**PE 32:3**

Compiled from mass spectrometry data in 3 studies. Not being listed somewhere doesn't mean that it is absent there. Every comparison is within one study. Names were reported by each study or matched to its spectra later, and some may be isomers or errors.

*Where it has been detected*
young adult (Caenorhabditis elegans): 1 study
cultured cells (Chaetoceros tenuissimus): 1 study
alveolar macrophages (Mus musculus): 1 study